Metabolites of Oldenlandia diffusa leaves (negative-mode targeted LC-MS/MS)

Leaves of Oldenlandia diffusa, a Rubiaceae herb valued in traditional Chinese medicine, were collected at flowering from plants grown in a single nursery. Tissue from several plants was pooled per sample, freeze-dried, extracted in 70% methanol and analysed by widely targeted MRM LC-MS/MS in negative ion mode.

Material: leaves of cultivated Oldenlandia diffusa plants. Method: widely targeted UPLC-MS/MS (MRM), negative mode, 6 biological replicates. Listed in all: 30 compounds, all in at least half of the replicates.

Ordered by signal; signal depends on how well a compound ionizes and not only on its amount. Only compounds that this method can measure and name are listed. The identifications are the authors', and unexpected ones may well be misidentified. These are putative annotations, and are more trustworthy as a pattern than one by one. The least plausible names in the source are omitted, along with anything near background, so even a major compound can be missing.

Compound	Found in
Deacetylasperulosidic acid	6/6
Coumaroylquinic acid	6/6
Monotropein	6/6
Ursolic acid (tentative)	6/6
2-Hydroxy-3-methylanthraquinone	6/6
Rubiadin	6/6
Deacetylasperuloside	6/6
Cryptochlorogenic acid	6/6
Asperulosidic acid	6/6
2-Hydroxy-3-hydroxymethylanthraquinone	6/6
Isoquercitrin	6/6
5-p-Coumaroylquinic acid	6/6
1-O-p-Coumaroyl-beta-D-glucose	5/6
4-Hydroxybenzoic acid	6/6
1-(4-Hydroxybenzoyl)glucose	6/6
Ferulic acid (tentative)	6/6
Loganic acid	6/6
4-Hydroxybenzoic acid glucoside	6/6
1-O-Vanilloylglucose	6/6
Vanillic acid	6/6
Geniposidic acid	6/6
Lucidin	6/6
Kaempferol 3-sophoroside	6/6
6-O-p-Coumaroylscandoside methyl ester	6/6
4-Hydroxybenzaldehyde	6/6
Quinolinic acid	6/6
Phenylacetic acid	6/6
Sinapic acid	6/6
Syringic acid	6/6
10-O-p-Coumaroylgeniposidic acid	6/6

Iridoid glycosides lead, with deacetylasperulosidic acid at the top and monotropein, deacetylasperuloside and asperulosidic acid also strong. A coumaroylquinic acid is second. Anthraquinones such as 2-hydroxy-3-methylanthraquinone and rubiadin contribute notable signal even in leaf tissue.